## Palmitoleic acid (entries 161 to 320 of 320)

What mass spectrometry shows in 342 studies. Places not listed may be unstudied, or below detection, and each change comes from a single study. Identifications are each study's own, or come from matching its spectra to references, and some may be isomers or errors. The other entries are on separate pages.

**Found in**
- inguinal white adipose tissue (Mus musculus); 1 study
- gonadal white adipose tissue (Mus musculus); 1 study
- uterus (Mus musculus); 1 study
- bone marrow-derived macrophages (Mus musculus); 1 study
- striatum (Mus musculus); 1 study
- Hoxb8-ER immortalized myeloid progenitors (Mus musculus); 1 study
- leaf (Nicotiana tabacum); 1 study
- liver (Oncorhynchus mykiss); 1 study
- blood plasma (Oryctolagus cuniculus); 1 study
- grain (Oryza sativa); 1 study
- blood plasma (Ovis aries); 1 study
- longissimus dorsi muscle (Ovis aries); 1 study
- blood serum (Ovis aries); 1 study
- feces (Ovis aries); 1 study
- rumen contents (Ovis aries); 1 study
- milk (Ovis aries); 1 study
- gill (Penaeus vannamei); 1 study
- hepatopancreas (Penaeus vannamei); 1 study
- mycelium (Phytophthora nicotianae); 1 study
- flower (Piper sarmentosum); 1 study
- fruit (Piper sarmentosum); 1 study
- root (Piper sarmentosum); 1 study
- stem (Piper sarmentosum); 1 study
- cultured cells (Prochlorococcus marinus); 1 study
- root (Prunus mume with Prunus persica); 1 study
- root (Prunus mume); 1 study
- cultured cells (Pseudomonas putida); 1 study
- blood plasma (Rattus norvegicus); 1 study
- colon (Rattus norvegicus); 1 study
- cecal content (Rattus norvegicus); 1 study
- lung (Rattus norvegicus); 1 study
- myocardium (Rattus norvegicus); 1 study
- INS-1 cells (Rattus norvegicus); 1 study
- inguinal white adipose tissue (Rattus norvegicus); 1 study
- cultured cells (Roseovarius nubinhibens); 1 study
- gill (Scapharca subcrenata); 1 study
- intestine (Seriola dumerili); 1 study
- leaf (Solanum tuberosum); 1 study
- cultured cells (Staphylococcus aureus); 1 study
- cultured cells (Streptococcus pneumoniae); 1 study
- cultured cells (Streptococcus pyogenes); 1 study
- cultured cells (Streptomyces clavuligerus); 1 study
- embryo (Strongylocentrotus purpuratus); 1 study
- biceps femoris muscle (Sus scrofa); 1 study
- oocytes (Sus scrofa); 1 study
- Sertoli cells (Sus scrofa); 1 study
- abdominal subcutaneous adipose tissue (Sus scrofa); 1 study
- perivascular adipose tissue (Sus scrofa); 1 study
- bone marrow adipose tissue (Sus scrofa); 1 study
- epicardial adipose tissue (Sus scrofa); 1 study
- omental adipose tissue (Sus scrofa); 1 study
- intermuscular adipose tissue (Sus scrofa); 1 study
- mammary adipose tissue (Sus scrofa); 1 study
- perirenal adipose tissue (Sus scrofa); 1 study
- spleen-associated adipose tissue (Sus scrofa); 1 study
- liver (Sus scrofa); 1 study
- sausage (Sus scrofa); 1 study
- feces (Sus scrofa); 1 study
- heart (Sus scrofa); 1 study
- milk (Sus scrofa); 1 study
- jejunal contents (Sus scrofa); 1 study
- cultured cells (Synechococcus sp.); 1 study
- pupa (Telenomus remus); 1 study
- cultured cells (Tetraselmis chuii); 1 study
- larva (Thitarodes xiaojinensis); 1 study
- larva (Thitarodes xiaojinensis with Ophiocordyceps sinensis); 1 study
- bloodstream form (Trypanosoma brucei); 1 study
- flower (Vitex negundo); 1 study
- stem (Vitex negundo); 1 study
- leaf (Vitex negundo); 1 study
- cultured cells (Yarrowia lipolytica); 1 study
- cultured cells (Zymomonas mobilis); 1 study
- agricultural soil (microbial community); 1 study
- rhizosphere soil (microbial community); 1 study
- salt marsh sediment (microbial community); 1 study
- grassland soil (microbial community); 1 study
- pasture forage (microbial community); 1 study
- forest soil (microbial community); 1 study
- rhizosphere soil (microbial community with Saposhnikovia divaricata); 1 study
- rhizosphere soil (microbial community with Solanum lycopersicum); 1 study
- rhizosphere soil (microbial community with Solanum lycopersicum with Ralstonia solanacearum); 1 study
- kefir (microbial community with Bos taurus); 1 study
- supragingival dental plaque (microbial community with Homo sapiens); 1 study
- rhizosphere soil (microbial community with Glycine max); 1 study

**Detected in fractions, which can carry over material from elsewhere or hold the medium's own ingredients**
- cultured cells, culture medium (Acinetobacter lwoffii); 1 study
- root exudates (Brassica rapa); 1 study
- leaf, nanovesicles (Eruca vesicaria subsp. sativa); 1 study
- cultured cells, outer membrane vesicles (Escherichia coli); 1 study
- culture medium (Escherichia coli); 1 study
- cultured cells, culture medium (Escherichia coli); 1 study
- Ect1/E6E7 cells, culture medium (Homo sapiens); 1 study
- Ect1/E6E7 cells, culture medium (Homo sapiens with Acinetobacter lwoffii); 1 study
- glioblastoma stem cells, culture medium (Homo sapiens); 1 study
- glioblastoma stem cells, culture medium (Homo sapiens with Rattus norvegicus); 1 study
- cultured cells, outer membrane vesicles (Lactococcus lactis); 1 study
- brain organoids, culture medium (Rattus norvegicus); 1 study
- cultured cells, culture medium (Rhizopus microsporus); 1 study
- cultured cells, extracellular vesicles (Shewanella oneidensis); 1 study
- cultured cells, culture medium (Trypanosoma congolense); 1 study
- culture medium (Trypanosoma congolense); 1 study
- biological soil crust, soil water (microbial community); 1 study

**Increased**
- Zeb1 off vs Zeb1 on — culture medium conditioned by mouse 3T3-derived cancer-associated adipocytes after co-culture with EO771 breast cancer cells — 1.6-fold (n=3)
- acute GvHD onset vs no GvHD, both after allogeneic stem cell transplant — EDTA blood plasma of adults — 1.6-fold (n=12)
- acute GVHD onset vs no GVHD (day 90), allogeneic stem cell transplant recipients — human EDTA blood plasma from adults in HLA-identical sibling stem cell transplant pairs — 2.2-fold (n=26)
- transplant recipients at acute GVHD onset vs healthy sibling donors — human EDTA blood plasma from adults in HLA-identical sibling stem cell transplant pairs — 2.1-fold (n=26)
- Saccharomyces boulardii vs none, both with acute pancreatitis — blood serum of C57BL/6 mice with cerulein-induced acute pancreatitis — 1.8-fold (n=6)
- COVID-19 vs healthy, in women — blood serum from adult women — 5.3-fold (n=10)
- COVID-19 vs healthy, in men — blood serum from adult men — 2.7-fold (n=10)
- critical vs asymptomatic COVID-19 — serum of adult COVID-19 patients without major comorbidities — 5.1-fold (n=5)
- fatal vs asymptomatic COVID-19 — serum of adult COVID-19 patients without major comorbidities — 2.9-fold (n=16)
- calorie restriction (fasted overnight) vs ad libitum feeding (not fasted) — blood serum of 87-week-old female C57BL/6J mice — 3.5-fold (n=8)
- calorie restriction in two meals (fasted overnight) vs ad libitum feeding (not fasted) — blood serum of 87-week-old female C57BL/6J mice — 2-fold (n=8)
- 4 h time-restricted feeding (fasted overnight) vs ad libitum feeding (not fasted) — blood serum of 87-week-old female C57BL/6J mice — 2.1-fold (n=7)
- 8 h time-restricted feeding (fasted overnight) vs ad libitum feeding (not fasted) — blood serum of 87-week-old female C57BL/6J mice — 2.4-fold (n=7)
- human serum vs RPMI medium — Staphylococcus aureus strain BPH2760 cells — 17-fold (n=6)
- human serum vs RPMI medium — Staphylococcus aureus strain BPH2819 cells — 19-fold (n=6)
- human serum vs RPMI medium — Staphylococcus aureus strain BPH2900 cells — 17-fold (n=6)
- human serum vs RPMI medium — Staphylococcus aureus strain BPH2947 cells — 6.6-fold (n=6)
- human serum vs RPMI medium — Staphylococcus aureus strain BPH2986 cells — 14-fold (n=6)
- nitrogen deprivation 24 h vs 0 h — cell-wall deficient Chlamydomonas reinhardtii CC-400 cw15 cells grown in light in TAP medium — 2.1-fold (n=3)
- tylosin-selected macrolide-resistant strain vs sensitive parent strain — Streptococcus suis ATCC 700794 cells grown in Todd-Hewitt broth to exponential phase — 6-fold (n=6)
- sarafloxacin-resistant vs sarafloxacin-susceptible line — Salmonella enterica serovar Typhimurium CICC21484 cells grown in LB to exponential phase — 1.5-fold (n=6)
- glycerol (YPG) vs glucose (YPD) medium, wild type — Candida auris cells grown on agar plates — 2-fold (n=4)
- bcr1 deletion vs wild type, both on YPD — Candida auris cells grown on agar plates — 1.9-fold (n=4)
- bcr1 deletion vs wild type, both on YPG — Candida auris cells grown on agar plates — 1.9-fold (n=4)
- glycerol (YPG) vs glucose (YPD) medium, bcr1 deletion — Candida auris cells grown on agar plates — 2.1-fold (n=4)
- 8 weeks after transfer to LBNL (LBNL chow) vs at UNC (UNC chow) — feces of Collaborative Cross mice — 2-fold (n=48)
- alimentary small cell lymphoma vs healthy — feces of pet cats — 4.2-fold (n=11)
- inflammatory bowel disease vs healthy controls — human feces — 3.4-fold (n=43)
- L4 larvae (from dolphin) vs L3 larvae (from hake) — whole larvae of the parasitic nematode Anisakis simplex — 33-fold (n=4)
- 2E,4E-decadienoic acid (35 µg/mL, 24 h) vs untreated — mycelia of Phytophthora nicotianae strain JM01 grown in oat liquid medium — 1.6-fold (n=6)
- defective (fusty, musty, rancid) vs extra virgin olive oil — olive oil from Olea europaea — 5.3-fold (n=8)
- KMT9α siRNA knockdown vs control siRNA (72 h) — human PC-3M prostate cancer cells — 2.7-fold (n=6)
- Hi-MYC vs wild type, both on control diet — dorsolateral prostate lobes of 24-week-old FVB mice — 2.2-fold (n=6)
- Ralstonia solanacearum inoculated vs uninoculated, both at 25 °C — rhizosphere soil of tomato (Solanum lycopersicum) plants — 1.6-fold (n=6)
- Ralstonia solanacearum inoculated vs uninoculated, both at 35 °C — rhizosphere soil of tomato (Solanum lycopersicum) plants — 2.5-fold (n=6)
- acute wound edge day 1 vs unwounded skin — skin biopsies from the lower leg of older human adults — 1.6-fold (n=13)
- acute wound edge day 7 vs unwounded skin — skin biopsies from the lower leg of older human adults — 11-fold (n=13)
- acute wound edge day 7 vs day 1 — skin biopsies from the lower leg of older human adults — 5.2-fold (n=13)
- high sugar diet (7 days) vs control diet, both refed with glucose — bodies (thorax and abdomen) of adult male Drosophila melanogaster (w1118CS) — 1.8-fold (n=5)

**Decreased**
- Newcastle disease virus infection (MOI 3, 24 h) vs mock — human A549 lung carcinoma cells — 3-fold (n=5)
- ApcMin/+ vs wild type, both on a high-fat diet — blood serum of male mice on a 60% high-fat diet — 6.7-fold (n=6)
- high-fat diet vs control diet, both wild type — blood serum of 24-week-old FVB mice — 2.9-fold (n=6)
- high-fat diet vs control diet, both Hi-MYC — blood serum of 24-week-old FVB mice — 3.5-fold (n=6)
- calorie restriction in two meals vs in one meal, both fasted overnight — blood serum of 87-week-old female C57BL/6J mice — 1.7-fold (n=8)
- M-CSF vs GM-CSF differentiation (7 days) — bone marrow-derived macrophages of C57BL/6J mice — 1.6-fold (n=6)
- slyA deletion vs wild type — Salmonella enterica serovar Typhimurium cells grown in M9 broth to OD 0.6 — 2.3-fold (n=6)
- manganese stress vs untreated — Streptococcus pneumoniae D39 cells grown in chemically defined medium — 2.1-fold (n=6)
- 70 vs 30 days after pollination — embryos of developing Juglans mandshurica fruit — 1.7-fold (n=3)
- live vs heat-inactivated oral C. muridarum, day 7 — feces of female C57BL/6J mice — 5.7-fold (n=6)
- after weaning vs before weaning — rectal feces of Hu sheep lambs — 1.7-fold (n=13)
- antibiotic treatment vs untreated — feces of female C57BL/6J mice — 3-fold (n=8)
- red rice varieties vs brown rice varieties — mature unmilled grains of Asian rice (Oryza sativa) varieties — 1.7-fold (n=4)
- cardiovascular-kidney-metabolic syndrome model vs control — heart tissue of mice — 4.5-fold (n=12)
- ErbB2 knock-in plus ERRα knockout vs wild type — hearts of 15-week-old male FVB mice — 1.6-fold (n=8)
- ErbB2 knock-in plus ERRα knockout vs ErbB2 knock-in alone — hearts of 15-week-old male FVB mice — 1.5-fold (n=8)
- 12 h kefir fermentation vs unfermented milk (0 h) — whey of UHT cow milk fermented with kefir grains at 25 °C — 2.2-fold (n=4)
- PDAC tumor vs non-tumor pancreatic tissue — pancreatic tissue from patients with pancreatic ductal adenocarcinoma — 3.9-fold (n=33)
- Prunus mume rootstock vs Prunus persica rootstock — root graft interface of Prunus mume 'Longyan' grafted plants — 3.4-fold (n=6)

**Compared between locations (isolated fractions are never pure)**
- ipsilateral vs contralateral hemisphere, 4 weeks after stroke — brain tissue (cortex, hippocampus and thalamus) of male C57BL/6J mice — 1.6-fold higher (n=7)